Metabolites of Pacific oyster (Crassostrea gigas) oocytes in seawater, positive-mode LC-MS

Eggs from the mature gonads of female Pacific oysters were held for 30 minutes in clean seawater. They were the controls in an experiment testing how the synthetic progestin norgestrel affects oocyte maturation. Their extracts were analysed by reverse-phase LC-MS in positive ion mode, which favours amines, acylcarnitines and choline-containing lipids.

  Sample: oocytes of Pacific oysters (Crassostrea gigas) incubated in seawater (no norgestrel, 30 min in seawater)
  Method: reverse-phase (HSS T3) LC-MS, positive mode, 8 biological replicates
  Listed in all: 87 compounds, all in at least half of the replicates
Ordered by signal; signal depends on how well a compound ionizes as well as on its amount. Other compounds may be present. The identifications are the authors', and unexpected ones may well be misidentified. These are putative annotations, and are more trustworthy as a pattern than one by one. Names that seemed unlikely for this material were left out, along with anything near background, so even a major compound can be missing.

  Methionine sulfoxide
  1-Methylnicotinamide
  Choline
  CAR 3:0
  LPC 18:2
  AMP
  LPC 22:6
  PC 18:1_20:5
  Carnitine
  Pro-Ala
  Sphinganine
  CAR 5:0
  CAR 16:0
  Adenosine
  CAR 4:0
  Guanosine
  2-Phosphoglyceric acid
  Ornithine
  Xanthine
  LPE 16:0
  Phosphoethanolamine
  Methionine
  Inosine
  Spermidine
  Lysine
  CAR 14:0
  PC 18:1_18:2
  Pyroglutamic acid
  PC 16:0_16:0
  CAR 2:0
  Gly-Lys
  Nicotinic acid
  LPC O-16:0
  Ribose
  Pro-Val
  CAR 18:2
  Glycerophosphocholine
  Thr-Glu
  PC O-16:0/20:5
  LPC 22:5
  Hypotaurine
  CAR 6:0
  Arginine
  PC 18:1_18:1
  ADP
  LPC P-16:0
  Pro-Trp
  PC 18:0_18:2
  CAR 18:0
  PC 18:0_20:5
  5'-Methylthioadenosine
  LPC 14:0
  Glutathione
  Succinic acid
  PC 18:0_22:6
  CAR 12:0
  MG 16:0
  Saccharopine
  Gly-Pro
  Glutathione disulfide
  PC 18:1_22:6
  CDP-choline
  LPE 18:1
  LPC 18:0
  MG 18:0
  Threonine
  Deoxyadenosine
  LPC 20:4
  S-Adenosylhomocysteine
  CAR 18:1
  PE 18:0_18:1
  Tyr-Phe
  Tyr-Lys
  Urocanic acid
  Kynurenine
  CAR 8:0
  PC O-16:0/22:6
  Trp-Thr
  UDP
  Glucosamine 6-phosphate
  PC O-16:0_22:6
  Cer 18:1;O2/16:0
  GABA
  Glycerophosphoethanolamine
  PE O-18:1_22:6
  Riboflavin
  UDP-glucose

A graded series of acylcarnitines, from CAR 2:0 to CAR 18:2, is detected, consistent with active fatty-acid handling by mitochondria. Many phosphatidylcholines and lysophosphatidylcholines carry 20:5 or 22:6 chains, typical of membranes in marine animals. Methionine sulfoxide ranks highest, but it can also form by oxidation during sample handling.